# Lipids of healthy mouse colon tissue, positive-ion LC-MS

Colon tissue from healthy control mice was analysed by untargeted reverse-phase LC-MS lipidomics in positive ion mode. These mice were the controls in a study of a pre-IBD model. Positive mode favours phosphatidylcholines, lysophosphatidylcholines, sphingomyelins, neutral glycerolipids such as triacylglycerols and diacylglycerols, and acylcarnitines.

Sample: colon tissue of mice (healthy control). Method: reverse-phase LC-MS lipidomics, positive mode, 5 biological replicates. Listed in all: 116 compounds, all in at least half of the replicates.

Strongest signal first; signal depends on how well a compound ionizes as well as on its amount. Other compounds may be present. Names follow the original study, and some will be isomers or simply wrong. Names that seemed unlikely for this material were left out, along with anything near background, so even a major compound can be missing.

| rank | name |
| --- | --- |
| 1 | PC 16:0_18:2 |
| 2 | LPC O-18:1 |
| 3 | TG 16:1_18:1_18:1 |
| 4 | PC 16:0_22:6 |
| 5 | LPC 16:0 |
| 6 | TG 16:0_16:0_18:1 |
| 7 | LPC O-16:0 |
| 8 | PC 18:1_18:1 |
| 9 | LPC O-18:0 |
| 10 | PC 14:0_16:0 |
| 11 | PE P-16:0_22:6 |
| 12 | PE P-18:0_20:4 |
| 13 | PE P-18:0_22:6 |
| 14 | PE P-16:0_20:4 |
| 15 | PC O-16:0/18:2 |
| 16 | TG 18:1_18:2_20:1 |
| 17 | PC 16:0_22:5 |
| 18 | TG 18:0_18:2_18:2 |
| 19 | PC 15:0_18:1 |
| 20 | PC O-16:1_18:1 |
| 21 | PE P-18:1_22:6 |
| 22 | SM 18:1;O2/18:0 |
| 23 | PE P-18:1_20:4 |
| 24 | TG 14:0_16:0_18:1 |
| 25 | PE P-16:0_22:4 |
| 26 | TG 16:0_16:1_18:3 |
| 27 | PC 18:0_20:2 |
| 28 | PC 15:0_18:2 |
| 29 | PC O-16:1_22:6 |
| 30 | TG 18:1_18:1_20:3 |
| 31 | PE P-16:0_18:1 |
| 32 | PC 15:0_16:0 |
| 33 | CAR 16:0 |
| 34 | LPC 20:4 |
| 35 | TG 16:0_16:0_16:0 |
| 36 | CAR 18:0 |
| 37 | TG 16:0_18:2_22:4 |
| 38 | TG 16:0_16:0_18:0 |
| 39 | TG 16:1_18:2_18:3 |
| 40 | PE P-18:0_22:5 |
| 41 | LPC 16:1 |
| 42 | PC 14:0_16:1 |
| 43 | TG 14:0_16:0_16:1 |
| 44 | PE P-18:0_22:4 |
| 45 | PC 15:0_20:4 |
| 46 | PE P-18:1_18:1 |
| 47 | TG 16:1_18:1_22:6 |
| 48 | PE P-18:0_18:1 |
| 49 | SM 18:0;O2/16:0 |
| 50 | SM 18:1;O2/14:0 |
| 51 | TG 14:0_16:0_20:4 |
| 52 | TG 16:0_18:1_22:5 |
| 53 | PE 16:0_18:1 |
| 54 | PE P-18:0_18:2 |
| 55 | PC 16:1_22:6 |
| 56 | CAR 18:1 |
| 57 | SM 18:1;O2/18:1 |
| 58 | TG 18:1_18:2_20:3 |
| 59 | TG 16:0_18:0_18:0 |
| 60 | PE P-18:1_18:2 |
| 61 | PE P-18:1_22:4 |
| 62 | DG 16:0_18:2 |
| 63 | PC 14:0_22:6 |
| 64 | TG 16:1_18:2_20:4 |
| 65 | TG 16:0_16:0_22:6 |
| 66 | TG 18:1_18:2_22:4 |
| 67 | PE P-16:0_20:3 |
| 68 | PE O-16:0_18:1 |
| 69 | PI 18:0_20:4 |
| 70 | DG 18:1_18:2 |
| 71 | LPC 22:4 |
| 72 | LPC 17:0 |
| 73 | TG 18:1_18:1_22:4 |
| 74 | TG 14:0_16:0_16:0 |
| 75 | DG 18:0_18:2 |
| 76 | TG 16:0_16:1_16:1 |
| 77 | TG 18:1_18:2_22:6 |
| 78 | LPC 14:0 |
| 79 | TG 16:1_18:1_18:2 |
| 80 | TG 16:0_16:1_22:6 |
| 81 | PC 17:0_18:2 |
| 82 | LPC 15:0 |
| 83 | TG 16:0_18:2_22:6 |
| 84 | PE P-16:0_18:2 |
| 85 | PE P-18:1_22:5 |
| 86 | TG 16:0_18:2_18:3 |
| 87 | DG 16:0_20:4 |
| 88 | CAR 18:2 |
| 89 | PC 15:0_22:6 |
| 90 | PC 17:0_22:6 |
| 91 | DG 18:1_20:4 |
| 92 | DG 18:2_18:2 |
| 93 | LPC 22:5 |
| 94 | PE P-16:0_16:1 |
| 95 | SPB 18:1;O2 |
| 96 | TG 16:0_18:0_22:6 |
| 97 | TG 16:1_18:2_22:6 |
| 98 | PC 16:0_20:5 |
| 99 | TG 16:1_18:2_18:2 |
| 100 | DG 16:0_22:6 |
| 101 | PC 17:0_20:4 |
| 102 | DG 18:0_22:6 |
| 103 | PC O-16:0/22:6 |
| 104 | TG 14:0_14:0_16:0 |
| 105 | CAR 14:0 |
| 106 | TG 16:1_18:1_18:3 |
| 107 | TG 14:0_18:2_18:2 |
| 108 | HexCer 18:1;O2/24:0;O |
| 109 | DG 16:1_18:2 |
| 110 | TG 18:2_18:2_20:4 |
| 111 | HexCer 18:1;O2/16:0 |
| 112 | DG 16:1_18:1 |
| 113 | HexCer 18:1;O2/22:0 |
| 114 | TG 18:1_18:1_22:5 |
| 115 | Coenzyme Q9 |
| 116 | PE P-18:0_20:3 |

Phosphatidylcholines such as PC 16:0_18:2 and PC 16:0_22:6 lead the list, together with ether-linked lysophosphatidylcholines and triacylglycerols. Plasmalogen PEs carrying 20:4 or 22:6 are also prominent. The triacylglycerols may partly come from mesenteric fat attached to the dissected colon. Long-chain acylcarnitines and coenzyme Q9, the main ubiquinone in mice, are also detected.